**Polar metabolites of the fetal mouse heart at embryonic day 15.5**

Hearts were dissected from mouse embryos at embryonic day 15.5 and extracted with chloroform–methanol for untargeted reverse-phase LC-MS in positive ion mode.

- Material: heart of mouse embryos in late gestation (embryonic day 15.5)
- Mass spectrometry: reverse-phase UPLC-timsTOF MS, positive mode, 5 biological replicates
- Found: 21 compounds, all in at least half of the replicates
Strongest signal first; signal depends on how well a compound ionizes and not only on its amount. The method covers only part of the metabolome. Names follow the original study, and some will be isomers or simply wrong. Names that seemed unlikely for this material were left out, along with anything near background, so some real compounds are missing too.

rank	compound
1	Hypoxanthine
2	Carnitine
3	Phenylalanine
4	Pantothenic acid
5	Leucine
6	AMP
7	Choline
8	Tryptophan
9	Tyrosine
10	Glutamine
11	Isoleucine
12	Arginine
13	Proline
14	5'-Methylthioadenosine
15	Lysine
16	GMP
17	Spermidine
18	Uracil
19	Cytidine
20	Creatinine
21	Riboflavin

Carnitine, which carries fatty acids into mitochondria, ranks just behind hypoxanthine, alongside AMP, choline and essential amino acids. High hypoxanthine and AMP may partly reflect ATP breakdown during dissection.